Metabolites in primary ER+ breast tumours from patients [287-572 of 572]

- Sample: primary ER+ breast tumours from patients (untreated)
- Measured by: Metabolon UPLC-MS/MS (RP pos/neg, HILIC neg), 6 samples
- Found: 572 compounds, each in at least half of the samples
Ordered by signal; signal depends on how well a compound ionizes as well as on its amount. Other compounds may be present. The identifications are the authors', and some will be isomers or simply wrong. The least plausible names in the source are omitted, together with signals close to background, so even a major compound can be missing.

| rank | name | detected in |
| --- | --- | --- |
| 287 | SM 37:1;O2 (tentative) | 6/6 |
| 288 | Cholest-4-en-3-one | 6/6 |
| 289 | Phenol sulfate | 6/6 |
| 290 | N-Acetyltaurine | 6/6 |
| 291 | HexCer 18:1;O2/18:0 | 6/6 |
| 292 | CAR 10:0 | 6/6 |
| 293 | Putrescine | 6/6 |
| 294 | Pro-Gly | 6/6 |
| 295 | Aconitic acid | 6/6 |
| 296 | 7-Methylguanine | 6/6 |
| 297 | SM 38:2;O2 (tentative) | 6/6 |
| 298 | 5-Hydroxylysine | 6/6 |
| 299 | CMP | 6/6 |
| 300 | FA 14:2 (tentative) | 6/6 |
| 301 | N-Acetylglucosaminylasparagine | 6/6 |
| 302 | 5-Aminopentanoic acid | 4/6 |
| 303 | Imidazolelactic acid | 6/6 |
| 304 | Maltotriose | 6/6 |
| 305 | Glycerophosphoglycerol | 6/6 |
| 306 | Palmitoylethanolamide | 6/6 |
| 307 | LPI 18:1 | 6/6 |
| 308 | 1-Methyladenosine | 6/6 |
| 309 | PI 18:1_18:1 | 6/6 |
| 310 | Tartronic acid | 6/6 |
| 311 | Nonadecanoic acid | 6/6 |
| 312 | 1-Deoxysphingosine m18:1 | 6/6 |
| 313 | LPC 18:2 | 6/6 |
| 314 | Maltose | 6/6 |
| 315 | Carnosine | 6/6 |
| 316 | CAR 12:1 | 6/6 |
| 317 | LPI 16:0 | 6/6 |
| 318 | Caproic acid | 6/6 |
| 319 | Gulonic acid (tentative) | 5/6 |
| 320 | Cys-Gly | 6/6 |
| 321 | CAR 8:0 | 5/6 |
| 322 | 4-Acetamidobutanoic acid | 5/6 |
| 323 | CAR 6:0;OH | 6/6 |
| 324 | Lyxonic acid | 6/6 |
| 325 | Ribonic acid | 6/6 |
| 326 | N1-Methyl-4-pyridone-3-carboxamide | 6/6 |
| 327 | UDP-glucuronic acid | 4/6 |
| 328 | Dihydroxyacetone phosphate | 6/6 |
| 329 | 2-Oxoarginine (tentative) | 6/6 |
| 330 | Stearoyl ethanolamide | 6/6 |
| 331 | N-Acetylglucosamine 6-phosphate | 5/6 |
| 332 | SM 38:0;O2 (tentative) | 6/6 |
| 333 | FA 22:2 | 6/6 |
| 334 | LPS 18:1 | 6/6 |
| 335 | SM 18:0;O2/14:0 (tentative) | 6/6 |
| 336 | Urocanic acid | 6/6 |
| 337 | CAR 18:3 (tentative) | 6/6 |
| 338 | FA 16:2 | 6/6 |
| 339 | HexCer 18:1;O2/24:1;OH (tentative) | 6/6 |
| 340 | LacCer 18:1;O2/24:1 (tentative) | 6/6 |
| 341 | Succinylcarnitine | 5/6 |
| 342 | Xanthosine | 6/6 |
| 343 | 3-Hydroxyisobutyric acid | 3/6 |
| 344 | Hydroxytrimethyllysine (tentative) | 6/6 |
| 345 | SM 18:0;O2/22:0 (tentative) | 6/6 |
| 346 | Indoxyl sulfate | 6/6 |
| 347 | Retinol | 6/6 |
| 348 | Sebacic acid | 6/6 |
| 349 | CAR 24:1 (tentative) | 6/6 |
| 350 | S-Adenosylmethionine | 4/6 |
| 351 | SM 40:3;O2 (tentative) | 6/6 |
| 352 | N-Acetylglutamine | 6/6 |
| 353 | 2,3-Dihydroxybutyric acid | 6/6 |
| 354 | CAR 22:3 (tentative) | 6/6 |
| 355 | Indole-3-carboxaldehyde | 6/6 |
| 356 | LPE P-18:1 (tentative) | 6/6 |
| 357 | Methyl glucopyranoside | 6/6 |
| 358 | Pi-Methylimidazoleacetic acid | 6/6 |
| 359 | Hydroxyasparagine (tentative) | 6/6 |
| 360 | epsilon-(gamma-Glutamyl)lysine | 6/6 |
| 361 | N-Acetylasparagine | 6/6 |
| 362 | 3-Hydroxyoctanoic acid | 6/6 |
| 363 | CAR 3:0;DC | 6/6 |
| 364 | Cystathionine | 5/6 |
| 365 | N1-Methyl-2-pyridone-5-carboxamide | 6/6 |
| 366 | Fructoselysine | 5/6 |
| 367 | LPG 18:2 (tentative) | 6/6 |
| 368 | Tiglylcarnitine | 6/6 |
| 369 | Gly-Val | 6/6 |
| 370 | Gluconic acid | 6/6 |
| 371 | CAR 24:0 (tentative) | 6/6 |
| 372 | Sarcosine | 4/6 |
| 373 | Arabonic acid or Xylonic acid | 6/6 |
| 374 | LPC 16:1 (tentative) | 6/6 |
| 375 | N-Formylmethionine | 6/6 |
| 376 | Glycerophosphoserine (tentative) | 6/6 |
| 377 | CDP-choline | 6/6 |
| 378 | Bilirubin (tentative) | 6/6 |
| 379 | 13-HODE or 9-HODE | 6/6 |
| 380 | Betaine aldehyde | 4/6 |
| 381 | gamma-Glu-Met | 6/6 |
| 382 | 3-Hydroxydecanoic acid | 6/6 |
| 383 | Gly-Leu | 6/6 |
| 384 | Leu-Gly | 6/6 |
| 385 | 7alpha-Hydroxy-3-oxo-4-cholestenoic acid | 6/6 |
| 386 | Biliverdin | 6/6 |
| 387 | Phe-Gly | 6/6 |
| 388 | Galactonic acid | 5/6 |
| 389 | Heptanoic acid | 6/6 |
| 390 | Catechol sulfate | 6/6 |
| 391 | Glycerophosphoinositol (tentative) | 6/6 |
| 392 | Oleoyl ethanolamide | 6/6 |
| 393 | CAR 22:4 (tentative) | 6/6 |
| 394 | 2-Aminoadipic acid | 6/6 |
| 395 | Fructose | 6/6 |
| 396 | CAR 22:0 (tentative) | 6/6 |
| 397 | Adenylyl-(3'-5')-uridine | 6/6 |
| 398 | CAR 4:0;DC | 3/6 |
| 399 | Cysteinesulfinic acid | 6/6 |
| 400 | SM 18:2;O2/24:2 (tentative) | 6/6 |
| 401 | LPG 16:0 (tentative) | 6/6 |
| 402 | Indolelactic acid | 6/6 |
| 403 | Ribose | 6/6 |
| 404 | CDP-ethanolamine | 6/6 |
| 405 | Cytidine 2',3'-cyclic phosphate | 6/6 |
| 406 | N-Acetylarginine | 6/6 |
| 407 | LPI 18:2 (tentative) | 6/6 |
| 408 | Cer 18:0;O2/18:0 (tentative) | 6/6 |
| 409 | Glucuronic acid | 6/6 |
| 410 | LPC 16:0 (tentative) | 6/6 |
| 411 | 3-Hydroxydodecanoic acid | 6/6 |
| 412 | gamma-Glu-Ala | 4/6 |
| 413 | Cytosine | 6/6 |
| 414 | UDP | 4/6 |
| 415 | 2-Methylcitric acid or Homocitric acid | 6/6 |
| 416 | CAR 26:1 (tentative) | 6/6 |
| 417 | Val-Leu | 6/6 |
| 418 | PE 16:0_16:0 (tentative) | 6/6 |
| 419 | Oxindolylalanine | 5/6 |
| 420 | gamma-Glu-Val | 6/6 |
| 421 | Leu-Hyp (tentative) | 5/6 |
| 422 | 2'-O-Methylcytidine | 5/6 |
| 423 | Cholesterol sulfate | 6/6 |
| 424 | Glucose 6-phosphate | 5/6 |
| 425 | 1-Methyl-5-imidazolelactic acid | 6/6 |
| 426 | gamma-Glu-Cys | 3/6 |
| 427 | 6-Phosphogluconic acid | 5/6 |
| 428 | Dehydroascorbic acid | 6/6 |
| 429 | 2,4-Dihydroxybutanoic acid | 6/6 |
| 430 | SM 32:2;O2 (tentative) | 6/6 |
| 431 | NMN | 5/6 |
| 432 | Ketoleucine | 5/6 |
| 433 | MG 20:4 | 5/6 |
| 434 | 2-Hydroxyoctanoic acid | 6/6 |
| 435 | Leu-Gln (tentative) | 6/6 |
| 436 | S-(1,2-Dicarboxyethyl)glutathione | 5/6 |
| 437 | 3-Hydroxymyristic acid | 5/6 |
| 438 | 3-Amino-2-piperidone | 6/6 |
| 439 | gamma-Glu-Lys | 5/6 |
| 440 | Ala-Leu | 5/6 |
| 441 | Mannose | 6/6 |
| 442 | 2',3'-Cyclic UMP | 6/6 |
| 443 | DG 18:1_20:4 (tentative) | 6/6 |
| 444 | N-Acetylhistidine | 5/6 |
| 445 | 2-Hydroxydecanoic acid | 6/6 |
| 446 | Salicylic acid | 6/6 |
| 447 | 3-Methyl-2-oxobutanoic acid | 6/6 |
| 448 | CAR 10:1 | 6/6 |
| 449 | gamma-Glu-Thr | 6/6 |
| 450 | Cytidylyluridine (tentative) | 6/6 |
| 451 | 4-Hydroxyglutamic acid | 5/6 |
| 452 | Val-Gly | 4/6 |
| 453 | N-Acetylmethionine sulfoxide | 6/6 |
| 454 | Ile-Hyp (tentative) | 4/6 |
| 455 | Deoxycytidine | 4/6 |
| 456 | FAD | 6/6 |
| 457 | LPG 18:0 | 6/6 |
| 458 | Glutaric acid | 6/6 |
| 459 | 3-Hydroxyhexanoylcarnitine | 5/6 |
| 460 | N6-Acetyllysine | 6/6 |
| 461 | Homocysteine | 3/6 |
| 462 | Glucosamine 6-phosphate | 5/6 |
| 463 | N2,N2-Dimethylguanosine | 6/6 |
| 464 | Ribose 1-phosphate | 5/6 |
| 465 | Arabitol or Xylitol | 6/6 |
| 466 | CAR 26:0 (tentative) | 6/6 |
| 467 | DG 18:1_18:2 | 6/6 |
| 468 | PI 16:0_16:0 (tentative) | 4/6 |
| 469 | Itaconic acid | 5/6 |
| 470 | 4-Hydroxybutyric acid | 4/6 |
| 471 | CAR 10:0;OH | 4/6 |
| 472 | PC 18:2_18:3 (tentative) | 4/6 |
| 473 | Methionine sulfone | 6/6 |
| 474 | FA 10:1 (tentative) | 5/6 |
| 475 | UTP | 4/6 |
| 476 | Pyridoxamine | 4/6 |
| 477 | 3-Methoxytyrosine | 6/6 |
| 478 | LacCer 18:1;O2/18:0 (tentative) | 5/6 |
| 479 | Octadecenedioic acid | 5/6 |
| 480 | 4-Hydroxyphenylpyruvic acid | 6/6 |
| 481 | DG 16:0_22:6 (tentative) | 6/6 |
| 482 | S-Methylglutathione | 4/6 |
| 483 | N-Acetylcysteine | 6/6 |
| 484 | Azelaic acid | 6/6 |
| 485 | Carboxyethyl-GABA | 4/6 |
| 486 | Deoxyinosine | 5/6 |
| 487 | N-Acetylglucosamine 1-phosphate | 5/6 |
| 488 | MG 20:3 | 4/6 |
| 489 | CAR 22:5 (tentative) | 6/6 |
| 490 | Orotic acid | 6/6 |
| 491 | MG 14:0 | 3/6 |
| 492 | Adenylyl(3'-5')cytidine | 5/6 |
| 493 | UDP-glucose | 5/6 |
| 494 | DG 18:2_18:2 (tentative) | 4/6 |
| 495 | Mannonic acid (tentative) | 5/6 |
| 496 | CoA-glutathione (tentative) | 4/6 |
| 497 | GDP | 3/6 |
| 498 | N-Oleoyl taurine | 6/6 |
| 499 | Oleoylcholine | 6/6 |
| 500 | UDP-galactose | 4/6 |
| 501 | PC 16:1_18:3 (tentative) | 4/6 |
| 502 | 1-Ribosylimidazoleacetic acid (tentative) | 5/6 |
| 503 | LPS 18:2 (tentative) | 5/6 |
| 504 | 3-(3-Amino-3-carboxypropyl)uridine (tentative) | 6/6 |
| 505 | N6-Carbamoylthreonyladenosine | 6/6 |
| 506 | Guanylyl-(3'-5')-uridine | 6/6 |
| 507 | CAR 22:6 (tentative) | 5/6 |
| 508 | DG 18:2_20:4 (tentative) | 5/6 |
| 509 | Succinyladenosine | 6/6 |
| 510 | Phe-Ala | 4/6 |
| 511 | CAR 8:0;OH | 4/6 |
| 512 | Lanthionine | 4/6 |
| 513 | Phosphocreatine | 5/6 |
| 514 | 3,4-Dihydroxybutyric acid | 5/6 |
| 515 | DG 16:0_18:2 (tentative) | 4/6 |
| 516 | 5-Methyluridine | 6/6 |
| 517 | gamma-Glu-His | 5/6 |
| 518 | N-Acetylphenylalanine | 6/6 |
| 519 | N1,N12-Diacetylspermine | 4/6 |
| 520 | Cysteinylglycine disulfide (tentative) | 3/6 |
| 521 | N-Stearoyltaurine | 5/6 |
| 522 | Erythritol | 6/6 |
| 523 | 1-Methylinosine | 6/6 |
| 524 | DG 18:0_20:4 (tentative) | 4/6 |
| 525 | Uridylyl-(3'-5')-uridine | 4/6 |
| 526 | Adenylyladenosine (tentative) | 5/6 |
| 527 | Inositol 1-phosphate | 3/6 |
| 528 | Perfluorooctanesulfonic acid | 5/6 |
| 529 | 3-Methyl-2-oxovaleric acid | 4/6 |
| 530 | N-Acetylvaline | 6/6 |
| 531 | Riboflavin | 5/6 |
| 532 | gamma-Glu-Ile (tentative) | 4/6 |
| 533 | Tyr-Gly | 6/6 |
| 534 | CMP-N-acetylneuraminic acid | 6/6 |
| 535 | Ascorbic acid 2-sulfate | 5/6 |
| 536 | cAMP | 6/6 |
| 537 | N-Palmitoyltaurine | 4/6 |
| 538 | Phenylpyruvic acid | 4/6 |
| 539 | 2,3-Dihydroxyisovaleric acid | 4/6 |
| 540 | LPS 16:0 (tentative) | 4/6 |
| 541 | Galactose 1-phosphate | 4/6 |
| 542 | Palmitoylcholine | 5/6 |
| 543 | Orotidine | 5/6 |
| 544 | Cysteic acid | 3/6 |
| 545 | 2'-O-Methyluridine | 6/6 |
| 546 | Deoxycholic acid | 5/6 |
| 547 | 3-Hydroxyadipic acid | 3/6 |
| 548 | 3'-AMP | 4/6 |
| 549 | Ethyl beta-D-glucopyranoside | 4/6 |
| 550 | gamma-Glu-Phe | 6/6 |
| 551 | Guaiacol sulfate | 6/6 |
| 552 | Tetradecanedioic acid | 5/6 |
| 553 | Pantetheine 4'-phosphate | 4/6 |
| 554 | Deoxyguanosine | 5/6 |
| 555 | ADP-ribose | 3/6 |
| 556 | Hercynine (tentative) | 4/6 |
| 557 | Isovalerylglycine | 3/6 |
| 558 | Thymine | 3/6 |
| 559 | N-Acetyltyrosine | 4/6 |
| 560 | Kynurenic acid | 4/6 |
| 561 | Hexadecanedioic acid | 4/6 |
| 562 | Anthranilic acid | 3/6 |
| 563 | 2-Hydroxycaproic acid | 3/6 |
| 564 | Indole-3-acetic acid | 4/6 |
| 565 | Deoxyuridine | 4/6 |
| 566 | S-Carboxymethylcysteine | 3/6 |
| 567 | 4-Hydroxynonenal glutathione | 3/6 |
| 568 | Ribitol | 4/6 |
| 569 | Ile-Gly | 4/6 |
| 570 | N-Palmitoylglycine | 3/6 |
| 571 | Indole-3-propionic acid | 4/6 |
| 572 | gamma-Glu-Trp | 3/6 |